## Lys-Val

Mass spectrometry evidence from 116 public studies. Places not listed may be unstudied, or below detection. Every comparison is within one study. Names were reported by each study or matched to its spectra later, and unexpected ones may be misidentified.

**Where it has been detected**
* feces (Mus musculus) [21 studies]
* feces (Homo sapiens) [18 studies]
* cecal contents (Mus musculus) [6 studies]
* liver (Mus musculus) [6 studies]
* intestinal contents (Mus musculus) [4 studies]
* saliva (Homo sapiens) [3 studies]
* blood serum (Mus musculus) [3 studies]
* cecal contents (Rattus norvegicus) [3 studies]
* liver (Eleutheronema tetradactylum) [2 studies]
* intestinal contents (Larimichthys crocea) [2 studies]
* colon contents (Mus musculus) [2 studies]
* cultured cells (Salmonella enterica) [2 studies]
* salivary gland (Aedes aegypti) [1 study]
* fruiting body (Auricularia heimuer) [1 study]
* coelomic fluid (Azumapecten farreri) [1 study]
* midgut (Bombyx mori) [1 study]
* whole larva (Bombyx mori) [1 study]
* rumen fluid (Bos taurus) [1 study]
* feces (Capra hircus) [1 study]
* hindgut (Cyprinus carpio) [1 study]
* hindgut (Cyprinus carpio with Aeromonas hydrophila) [1 study]
* intestinal contents (Cyprinus carpio) [1 study]
* larva (Danio rerio) [1 study]
* brain (Eleutheronema tetradactylum) [1 study]
* intestine (Eleutheronema tetradactylum) [1 study]
* cultured cells (Escherichia coli) [1 study]
* cecal contents (Gallus gallus) [1 study]
* jejunal contents (Gallus gallus) [1 study]
* liver (Homo sapiens) [1 study]
* stomach (Homo sapiens) [1 study]
* AGS cells (Homo sapiens) [1 study]
* colon (Homo sapiens) [1 study]
* left atrial appendage (Homo sapiens) [1 study]
* tear fluid (Homo sapiens) [1 study]
* colorectum (Homo sapiens) [1 study]
* cultured cells (Komagataella phaffii) [1 study]
* hepatopancreas (Macrobrachium rosenbergii) [1 study]
* intestinal contents (Micropterus salmoides) [1 study]
* heart left ventricle (Mus musculus) [1 study]
* feces (Mus musculus with Rhizopus microsporus) [1 study]
* hepatocellular carcinoma (Mus musculus) [1 study]
* tumor-associated macrophages (Mus musculus) [1 study]
* feces (Mus musculus with Limosilactobacillus fermentum) [1 study]
* intestine (Mus musculus) [1 study]
* colonic contents (Mus musculus) [1 study]
* gut contents (Mus musculus) [1 study]
* intestinal contents (Mus musculus with Escherichia coli) [1 study]
* stomach (Mus musculus) [1 study]
* bone marrow-derived macrophages (Mus musculus) [1 study]
* cerebral cortex (Mus musculus) [1 study]
* longissimus dorsi muscle (Oryctolagus cuniculus) [1 study]
* rumen fluid (Ovis aries) [1 study]
* longissimus dorsi muscle (Ovis aries) [1 study]
* cultured cells (Pseudomonas aeruginosa) [1 study]
* esophagus (Rattus norvegicus) [1 study]
* feces (Rattus norvegicus) [1 study]
* intestine (Seriola dumerili) [1 study]
* cultured cells (Staphylococcus aureus) [1 study]
* sausage (Sus scrofa) [1 study]
* fermented mung bean sour liquid (microbial community with Vigna radiata) [1 study]
* pasture forage (microbial community) [1 study]
* cultured cells (microbial community) [1 study]

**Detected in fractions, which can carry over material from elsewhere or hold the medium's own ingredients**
* cultured cells, extracellular vesicles (Alicyclobacillus acidoterrestris) [1 study]
* cell suspension culture, soluble fraction (Arabidopsis thaliana) [1 study]
* cultured cells, culture medium (Enterococcus faecium) [1 study]
* cultured cells, culture medium (Lacticaseibacillus rhamnosus) [1 study]
* cultured cells, culture medium (Rhizopus microsporus) [1 study]
* cultured cells, extracellular vesicles (Shewanella oneidensis) [1 study]
* cultured cells, culture medium (Streptomyces sp. HU2014) [1 study]

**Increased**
* uric acid (6400 µmol/L, 48 h) vs MRS medium alone [conditioned MRS medium of Lacticaseibacillus rhamnosus M2b cultures]: 2.2-fold (n=6)
* sarafloxacin-resistant vs susceptible strain evolved from the same parent [Salmonella enterica serovar Typhimurium CICC21484 cells grown in LB to exponential phase]: 4.3-fold (n=6)
* cefoperazone in drinking water vs clean water [feces of mice]: 41-fold (n=5)
* post-cholecystectomy diarrhea vs healthy [human stool]: 2.4-fold (n=17)
* royal jelly vs no supplement, both on ethanol diet [feces of male C57BL/6J mice]: 1.9-fold (n=6)
* 12 h vs 1 h of fermentation [mung bean sour liquid, a traditionally fermented food]: 3.1-fold (n=6)
* 24 h vs 1 h of fermentation [mung bean sour liquid, a traditionally fermented food]: 10-fold (n=6)
* Malus hupehensis leaf extract (1.68 g/kg, 10 days) vs saline, both with carbon tetrachloride-induced liver injury [liver of male C57BL/6J mice]: 1.7-fold (n=7)
* L. salivarius KS1018 1.5 × 10^9 CFU/day (56 days) vs no probiotic [rumen fluid of male Hu lambs]: 2.6-fold (n=7)
* storage at 20 °C for 4 days vs day 0 [preservative-free low-temperature pork sausage in natural porcine casing]: 2.6-fold (n=6)
* storage at 20 °C for 6 days vs day 0 [preservative-free low-temperature pork sausage in natural porcine casing]: 4.8-fold (n=6)
* storage at 20 °C for 8 days vs day 0 [preservative-free low-temperature pork sausage in natural porcine casing]: 5.5-fold (n=6)
* storage at 20 °C for 10 days vs day 0 [preservative-free low-temperature pork sausage in natural porcine casing]: 5.3-fold (n=6)
* storage at 20 °C for 12 days vs day 0 [preservative-free low-temperature pork sausage in natural porcine casing]: 5.8-fold (n=6)

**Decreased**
* chronic restraint stress vs no stress [caecal contents of male rats]: 2-fold (n=6)
* cefaclor exposure vs no antibiotic [feces of male C57BL/6J mice]: 1.9-fold (n=10)
* carbon tetrachloride-induced acute liver injury vs olive oil control [liver of male C57BL/6J mice]: 1.5-fold (n=7)